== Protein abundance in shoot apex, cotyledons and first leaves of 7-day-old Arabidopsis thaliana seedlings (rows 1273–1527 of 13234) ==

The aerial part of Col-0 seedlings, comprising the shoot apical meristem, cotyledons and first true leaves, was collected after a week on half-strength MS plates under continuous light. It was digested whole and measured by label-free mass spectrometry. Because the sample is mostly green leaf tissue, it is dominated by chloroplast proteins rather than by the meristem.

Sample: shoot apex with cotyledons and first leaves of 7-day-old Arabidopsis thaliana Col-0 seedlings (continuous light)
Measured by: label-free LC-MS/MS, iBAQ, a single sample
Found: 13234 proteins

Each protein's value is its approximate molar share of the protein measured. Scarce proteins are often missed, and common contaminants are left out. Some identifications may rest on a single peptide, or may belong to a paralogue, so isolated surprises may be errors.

rank	symbol	name	amount (%)
1273	ERD15	Protein EARLY RESPONSIVE TO DEHYDRATION 15	0.013
1274	KAT5	3-ketoacyl-CoA thiolase 5, peroxisomal	0.013
1275	ACLA-1	ATP-citrate synthase alpha chain protein 1	0.013
1276	UP3	Stress-response A/B barrel domain-containing protein UP3	0.013
1277	FTSZ2-1	Cell division protein FtsZ homolog 2-1, chloroplastic	0.013
1278	NAD9	NADH dehydrogenase [ubiquinone] iron-sulfur protein 3	0.013
1279	CPK3	Calcium-dependent protein kinase 3	0.013
1280	OPR1	12-oxophytodienoate reductase 1	0.012
1281	SCY1	Preprotein translocase subunit SCY1, chloroplastic	0.012
1282	AT3G53990		0.012
1283	RPL29	Large ribosomal subunit protein uL29c	0.012
1284	PHOS34	Universal stress protein PHOS34	0.012
1285	At4g15545	Uncharacterized protein At4g15545	0.012
1286	VHA-G1	V-type proton ATPase subunit G1	0.012
1287	SUFE1	SufE-like protein 1, chloroplastic/mitochondrial	0.012
1288	At1g53380	Uncharacterized protein At1g53380	0.012
1289	FAX2	Protein FATTY ACID EXPORT 2, chloroplastic	0.012
1290	At5g24460	Uncharacterized protein	0.012
1291	VEP1	3-oxo-Delta(4,5)-steroid 5-beta-reductase	0.012
1292	PSRP5	Large ribosomal subunit protein cL37	0.012
1293	GSTU13	Glutathione S-transferase U13	0.012
1294	IBI1	Aspartate--tRNA ligase 2, cytoplasmic	0.012
1295	At4g30220	Probable small nuclear ribonucleoprotein F	0.012
1296	VDAC4	Mitochondrial outer membrane protein porin 4	0.012
1297	MBD10	Methyl-CpG-binding domain-containing protein 10	0.012
1298	HSK	Homoserine kinase	0.012
1299	MAM1	Methylthioalkylmalate synthase 1, chloroplastic	0.012
1300	SGT1B	Protein SGT1 homolog B	0.012
1301	RTNLB1	Reticulon-like protein B1	0.012
1302	ACT1		0.012
1303	At5g26710	Glutamate--tRNA ligase, cytoplasmic	0.012
1304	UGT78D1	Flavonol-3-O-rhamnosyltransferase	0.012
1305	AKHSDH1	Bifunctional aspartokinase/homoserine dehydrogenase 1, chloroplastic	0.012
1306	RPN3A	26S proteasome non-ATPase regulatory subunit 3 homolog A	0.012
1307	TGD2	Protein TRIGALACTOSYLDIACYLGLYCEROL 2, chloroplastic	0.012
1308	NLP3	Omega-amidase, chloroplastic	0.012
1309	NIFS1	Cysteine desulfurase, mitochondrial	0.012
1310	FTRA2	Ferredoxin-thioredoxin reductase subunit A2, chloroplastic	0.012
1311	At3g56460	Enoyl reductase (ER) domain-containing protein	0.012
1312	PPD4	PsbP domain-containing protein 4, chloroplastic	0.012
1313	At3g12800	Peroxisomal 2,4-dienoyl-CoA reductase [(3E)-enoyl-CoA-producing]	0.012
1314	BXL2	Probable beta-D-xylosidase 2	0.012
1315	At3g03100	Probable NADH dehydrogenase [ubiquinone] 1 alpha subcomplex subunit 12	0.012
1316	RBP45A	Polyadenylate-binding protein RBP45A	0.012
1317	ADNT1	Mitochondrial adenine nucleotide transporter ADNT1	0.012
1318	At5g36230	ARM repeat superfamily protein	0.012
1319	At2g21960	Expressed protein	0.012
1320	PFP-ALPHA2	Pyrophosphate--fructose 6-phosphate 1-phosphotransferase subunit alpha 2	0.012
1321	RPL35AC	Large ribosomal subunit protein eL33y	0.012
1322	OVA3	Glutamate--tRNA ligase, chloroplastic/mitochondrial	0.012
1323	CPP1	Protein CHAPERONE-LIKE PROTEIN OF POR1, chloroplastic	0.012
1324	At2g42690	Phospholipase A1-IIdelta	0.012
1325	NRP1	NAP1-related protein 1	0.012
1326	LSM2	Sm-like protein LSM2	0.012
1327	ARL8A	ADP-ribosylation factor-like protein 8a	0.012
1328	At5g66720	Probable protein phosphatase 2C 80	0.012
1329	SKL1	Probable inactive shikimate kinase like 1, chloroplastic	0.012
1330	CXE12	Probable carboxylesterase 12	0.012
1331	SOX	Sulfite oxidase	0.012
1332	PPD5	PsbP domain-containing protein 5, chloroplastic	0.012
1333	RPS25B	Small ribosomal subunit protein eS25y	0.012
1334	At3g12345	(thale cress) hypothetical protein	0.012
1335	At5g57040	VOC domain-containing protein	0.012
1336	WHY1	Single-stranded DNA-binding protein WHY1, chloroplastic	0.012
1337	At5g04420	Acyl-CoA-binding domain-containing protein	0.012
1338	CLMP1	Protein CLMP1	0.012
1339	DJ1B	Protein DJ-1 homolog B	0.012
1340	At3g11780	MD-2-related lipid recognition domain-containing protein / ML domain-containing protein	0.012
1341	At1g63660	GMP synthase [glutamine-hydrolyzing]	0.012
1342	GLB1	Nitrogen regulatory protein P-II homolog	0.012
1343	TMN12	Transmembrane 9 superfamily member 12	0.012
1344	GSTL2	Glutathione S-transferase L2, chloroplastic	0.012
1345	TUBB9	Tubulin beta-9 chain	0.012
1346	RNJ	Ribonuclease J	0.012
1347	FLN2	Fructokinase-like 2, chloroplastic	0.012
1348	CYS6	Cysteine proteinase inhibitor 6	0.012
1349	GPX6	Probable phospholipid hydroperoxide glutathione peroxidase 6, mitochondrial	0.012
1350	BAG7	BAG family molecular chaperone regulator 7	0.012
1351	RPN12A	26S proteasome non-ATPase regulatory subunit 8 homolog A	0.012
1352	DJ1D	Protein DJ-1 homolog D	0.012
1353	HSP90-6	Heat shock protein 90-6, mitochondrial	0.012
1354	At1g72550	Phenylalanine--tRNA ligase beta subunit, cytoplasmic	0.012
1355	CURT1C	Protein CURVATURE THYLAKOID 1C, chloroplastic	0.012
1356	PPI1	Proton pump-interactor 1	0.012
1357	At1g12800	Uncharacterized protein At1g12800	0.012
1358	AT3G47800		0.012
1359	NAD-ME2	NAD-dependent malic enzyme 2, mitochondrial	0.012
1360	At1g16350	Inosine-5'-monophosphate dehydrogenase 2	0.012
1361	MUR1	GDP-mannose 4,6 dehydratase 2	0.012
1362	ARD3	Acireductone dioxygenase 3	0.012
1363	At5g08650	Translation factor GUF1 homolog, chloroplastic	0.012
1364	ENODL17	Early nodulin-like protein 17	0.012
1365	NSP1	Thiohydroximate-O-sulfate sulfur/sulfate-lyase (nitrile-forming) NSP1	0.012
1366	At4g10320	Isoleucine--tRNA ligase, cytoplasmic	0.012
1367	GGPPS1	Heterodimeric geranylgeranyl pyrophosphate synthase large subunit 1, chloroplastic	0.011
1368	PSAE2	Photosystem I reaction center subunit IV B, chloroplastic	0.011
1369	MSBP1	Membrane steroid-binding protein 1	0.011
1370	RSZ22	Serine/arginine-rich splicing factor RSZ22	0.011
1371	At5g01750	Protein LURP-one-related 15	0.011
1372	ISPD	2-C-methyl-D-erythritol 4-phosphate cytidylyltransferase, chloroplastic	0.011
1373	RAD23C	Ubiquitin receptor RAD23c	0.011
1374	APT1	Adenine phosphoribosyltransferase 1, chloroplastic	0.011
1375	At1g58270	Expressed protein	0.011
1376	PPD3	PsbP domain-containing protein 3, chloroplastic	0.011
1377	At4g29120	Probable 3-hydroxyisobutyrate dehydrogenase-like 1, mitochondrial	0.011
1378	At5g63680	Pyruvate kinase	0.011
1379	BCA5	Beta carbonic anhydrase 5, chloroplastic	0.011
1380	HISN8	Histidinol dehydrogenase, chloroplastic	0.011
1381	RPT5A	26S proteasome regulatory subunit 6A homolog A	0.011
1382	APF2	Aspartyl protease family protein 2	0.011
1383	At1g19130	RmlC-like jelly roll fold protein	0.011
1384	MSRB1	Peptide methionine sulfoxide reductase B1, chloroplastic	0.011
1385	SPP	Stromal processing peptidase, chloroplastic	0.011
1386	RGGC	RGG repeats nuclear RNA binding protein C	0.011
1387	PSRP6	Large ribosomal subunit protein cL38	0.011
1388	JAL16	Jacalin-related lectin 16	0.011
1389	TMN3	Transmembrane 9 superfamily member 3	0.011
1390	At3g23300	Probable methyltransferase PMT1	0.011
1391	At1g51650	ATP synthase subunit epsilon, mitochondrial	0.011
1392	UGT74D1	UDP-glycosyltransferase 74D1	0.011
1393	AT3G52500		0.011
1394	APR2	5'-adenylylsulfate reductase 2, chloroplastic	0.011
1395	PYR1	Abscisic acid receptor PYR1	0.011
1396	PIP2-6	Probable aquaporin PIP2-6	0.011
1397	CEQORH	Chloroplast envelope quinone oxidoreductase homolog	0.011
1398	NRPB5A	DNA-directed RNA polymerases II and IV subunit 5A	0.011
1399	PROC1	Pyrroline-5-carboxylate reductase	0.011
1400	sks4		0.011
1401	At5g11770	NADH dehydrogenase [ubiquinone] iron-sulfur protein 7, mitochondrial	0.011
1402	RPL9D	Large ribosomal subunit protein uL6x	0.011
1403	HTH	Protein HOTHEAD	0.011
1404	At1g74260	Probable phosphoribosylformylglycinamidine synthase, chloroplastic/mitochondrial	0.011
1405	At5g42765	Uncharacterized protein	0.011
1406	PRFB1	Peptide chain release factor PrfB1, chloroplastic	0.011
1407	P67	Pentatricopeptide repeat-containing protein At4g16390, chloroplastic	0.011
1408	At3g17930	DAC	0.011
1409	RPT2A	26S proteasome regulatory subunit 4 homolog A	0.011
1410	PAP13	Probable plastid-lipid-associated protein 13, chloroplastic	0.011
1411	ROS1	DNA glycosylase/AP lyase ROS1	0.011
1412	LECRK55	L-type lectin-domain containing receptor kinase V.5	0.011
1413	APT3	Adenine phosphoribosyltransferase 3	0.011
1414	CXE5	Probable carboxylesterase 5	0.011
1415	AT5G25757		0.011
1416	AT1G29250		0.011
1417	GAPC2	Glyceraldehyde-3-phosphate dehydrogenase GAPC2, cytosolic	0.011
1418	FKBP19	Peptidyl-prolyl cis-trans isomerase FKBP19, chloroplastic	0.011
1419	At1g51060	Probable histone H2A.1	0.011
1420	CYP83A1	Cytochrome P450 83A1	0.011
1421	GPAT4	Glycerol-3-phosphate 2-O-acyltransferase 4	0.011
1422	HISN4	Imidazole glycerol phosphate synthase hisHF, chloroplastic	0.011
1423	ALEU	Thiol protease aleurain	0.011
1424	At1g01800	NAD(P)-binding Rossmann-fold superfamily protein	0.011
1425	At2g46540	At2g46540/F11C10.23	0.011
1426	RFNR1	Ferredoxin--NADP reductase, root isozyme 1, chloroplastic	0.011
1427	UEV1D	Ubiquitin-conjugating enzyme E2 variant 1D	0.011
1428	SUR1	S-alkyl-thiohydroximate lyase SUR1	0.011
1429	DCD	Bifunctional D-cysteine desulfhydrase/1-aminocyclopropane-1-carboxylate deaminase, mitochondrial	0.011
1430	RPL19B	Large ribosomal subunit protein eL19z	0.011
1431	NMT2	Phosphoethanolamine N-methyltransferase 2	0.011
1432	ABCI8	Iron-sulfur cluster assembly SufBD family protein ABCI8, chloroplastic	0.011
1433	At4g39280	Phenylalanine--tRNA ligase alpha subunit, cytoplasmic	0.011
1434	AT5G08060		0.011
1435	AATP1	ADP,ATP carrier protein 1, chloroplastic	0.011
1436	At1g21440	At1g21440	0.011
1437	AIR12	Auxin-induced in root cultures protein 12	0.011
1438	PAA1	Proteasome subunit alpha type-6-A	0.011
1439	TL20.3	Thylakoid lumenal protein TL20.3, chloroplastic	0.011
1440	At4g23895	AT4G23895 protein	0.011
1441	At4g00585	Transmembrane protein	0.011
1442	IMDH2	3-isopropylmalate dehydrogenase 2, chloroplastic	0.011
1443	GDPDL3	Glycerophosphodiester phosphodiesterase GDPDL3	0.011
1444	CYP28	Peptidyl-prolyl cis-trans isomerase CYP28, chloroplastic	0.011
1445	FAX3	Protein FATTY ACID EXPORT 3, chloroplastic	0.011
1446	ALDH6B2	Methylmalonate-semialdehyde dehydrogenase [acylating], mitochondrial	0.011
1447	ANN1	Annexin D1	0.011
1448	SEC13B	Protein transport protein SEC13 homolog B	0.011
1449	At2g34040	Apoptosis inhibitory protein 5 (API5)	0.011
1450	MAP2B	Methionine aminopeptidase 2B	0.011
1451	AT5G13420		0.011
1452	SOT16	Cytosolic sulfotransferase 16	0.011
1453	EMB2247	Valine--tRNA ligase, chloroplastic/mitochondrial 2	0.011
1454	MPC4	Mitochondrial pyruvate carrier 4	0.011
1455	At4g29480	(thale cress) hypothetical protein	0.011
1456	At5g13980	Probable alpha-mannosidase At5g13980	0.011
1457	KEA1	K(+) efflux antiporter 1, chloroplastic	0.011
1458	IMDH3	3-isopropylmalate dehydrogenase 3, chloroplastic	0.011
1459	DEGP8	Protease Do-like 8, chloroplastic	0.011
1460	UBC2	Ubiquitin-conjugating enzyme E2 2	0.011
1461	FMT	Clustered mitochondria protein	0.011
1462	FRO1	NADH dehydrogenase [ubiquinone] iron-sulfur protein 4, mitochondrial	0.011
1463	ALDH12A1	Delta-1-pyrroline-5-carboxylate dehydrogenase 12A1, mitochondrial	0.011
1464	At1g06690	Uncharacterized oxidoreductase At1g06690, chloroplastic	0.01
1465	SDRA	Short-chain dehydrogenase/reductase SDRA	0.01
1466	GDH2	Glutamate dehydrogenase 2	0.01
1467	At3g20790	NAD(P)-binding Rossmann-fold superfamily protein	0.01
1468	CIB22	NADH dehydrogenase [ubiquinone] 1 beta subcomplex subunit 9	0.01
1469	SSU2	3-isopropylmalate dehydratase small subunit 2	0.01
1470	VPS29	Vacuolar protein sorting-associated protein 29	0.01
1471	PPC1	Phosphoenolpyruvate carboxylase 1	0.01
1472	At5g16400	Thioredoxin F2, chloroplastic	0.01
1473	At1g52670	(thale cress) hypothetical protein	0.01
1474	At1g22410	Phospho-2-dehydro-3-deoxyheptonate aldolase	0.01
1475	PRA1B1	PRA1 family protein B1	0.01
1476	At3g11400	Eukaryotic translation initiation factor 3 subunit like protein	0.01
1477	DXS	1-deoxy-D-xylulose-5-phosphate synthase, chloroplastic	0.01
1478	ASPG1	Protein ASPARTIC PROTEASE IN GUARD CELL 1	0.01
1479	At4g21620	(thale cress) hypothetical protein	0.01
1480	CAM6	Calmodulin-6	0.01
1481	At2g25970	K Homology domain-containing protein	0.01
1482	At5g38830	Cysteine--tRNA ligase 2, cytoplasmic	0.01
1483	ycf3	Photosystem I assembly protein Ycf3	0.01
1484	At3g02760	Histidine--tRNA ligase, cytoplasmic	0.01
1485	COX5B-2	Cytochrome c oxidase subunit 5b-2, mitochondrial	0.01
1486	TRX2	Thioredoxin H2	0.01
1487	PLGG1	Plastidal glycolate/glycerate translocator 1, chloroplastic	0.01
1488	SDR1	(+)-neomenthol dehydrogenase	0.01
1489	At1g73110	Ribulose bisphosphate carboxylase/oxygenase activase, chloroplastic	0.01
1490	MAP65-1	65-kDa microtubule-associated protein 1	0.01
1491	At5g08180	H/ACA ribonucleoprotein complex subunit 2-like protein	0.01
1492	EDD1	Glycine--tRNA ligase, chloroplastic/mitochondrial 2	0.01
1493	At2g31390	Probable fructokinase-1	0.01
1494	PAT1	Anthranilate phosphoribosyltransferase, chloroplastic	0.01
1495	TSN2	Ribonuclease TUDOR 2	0.01
1496	CBSX2	CBS domain-containing protein CBSX2, chloroplastic	0.01
1497	At1g10510	Emb2004	0.01
1498	SCPL24	Serine carboxypeptidase 24	0.01
1499	PYR4	Dihydroorotase, mitochondrial	0.01
1500	DIT2-1	Dicarboxylate transporter 2.1, chloroplastic	0.01
1501	VTC4	Inositol-phosphate phosphatase	0.01
1502	SEC13A	Protein transport protein SEC13 homolog A	0.01
1503	At4g13780	Methionine--tRNA ligase, cytoplasmic	0.01
1504	At1g14940	Bet v I/Major latex protein domain-containing protein	0.01
1505	GLP4	Germin-like protein subfamily 2 member 1	0.01
1506	GYRBM	DNA gyrase subunit B, mitochondrial	0.01
1507	PIP1.4	Probable aquaporin PIP1-4	0.01
1508	ARP2	Large ribosomal subunit protein uL3y	0.01
1509	At3g04600	Tryptophan--tRNA ligase, cytoplasmic	0.01
1510	At2g25830	Probable transcriptional regulatory protein At2g25830	0.01
1511	AKHSDH2	Bifunctional aspartokinase/homoserine dehydrogenase 2, chloroplastic	0.01
1512	IMPL1	Phosphatase IMPL1, chloroplastic	0.01
1513	MENB	1,4-dihydroxy-2-naphthoyl-CoA synthase, peroxisomal	0.01
1514	Mge2	GrpE protein homolog 2, mitochondrial	0.01
1515	MTK	Methylthioribose kinase	0.01
1516	At5g52970	Thylakoid lumenal 15.0 kDa protein 2, chloroplastic	0.01
1517	DRG1	Developmentally-regulated G-protein 1	0.01
1518	AT5G60160		0.01
1519	PRP19B	Pre-mRNA-processing factor 19 homolog 2	0.0099
1520	ACX4	Acyl-coenzyme A oxidase 4, peroxisomal	0.0099
1521	FD3	Ferredoxin-3, chloroplastic	0.0099
1522	LTPG31	Non-specific lipid transfer protein GPI-anchored 31	0.0099
1523	AMI1	Amidase 1	0.0099
1524	At5g45950	GDSL esterase/lipase At5g45950	0.0099
1525	TWN2	Valine--tRNA ligase, mitochondrial 1	0.0099
1526	ndhJ	NAD(P)H-quinone oxidoreductase subunit J, chloroplastic	0.0099
1527	CLPT1	ATP-dependent Clp protease ATP-binding subunit CLPT1, chloroplastic	0.0099